Limonene

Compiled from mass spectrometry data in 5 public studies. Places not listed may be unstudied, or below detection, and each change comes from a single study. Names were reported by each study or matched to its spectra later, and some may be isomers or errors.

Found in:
- sebum (Homo sapiens) | 1 study
- bud (Lycium barbarum) | 1 study
- needle (Pinus nigra) | 1 study
- wine (Vitis vinifera with Saccharomyces cerevisiae with Torulaspora delbrueckii with Lachancea thermotolerans with Pichia kluyveri with Metschnikowia pulcherrima with Starmerella bacillaris with Kazachstania aerobia) | 1 study
- berry (Vitis vinifera) | 1 study

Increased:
- EL38 (ripe) vs EL35 berries, cultivar Italia [berry juice of Vitis vinifera table grapes (free and glycoside-bound terpenes combined)]: 7.6-fold (n=3)
- EL36 vs EL35 berries, cultivar Xiangfei [berry juice of Vitis vinifera table grapes (free and glycoside-bound terpenes combined)]: 9.8-fold (n=3)
- EL38 (ripe) vs EL35 berries, cultivar Xiangfei [berry juice of Vitis vinifera table grapes (free and glycoside-bound terpenes combined)]: 9-fold (n=3)
- EL36 vs EL35 berries, cultivar Zaomeiguixiang [berry juice of Vitis vinifera table grapes (free and glycoside-bound terpenes combined)]: 3.8-fold (n=3); this study has 2 more such comparisons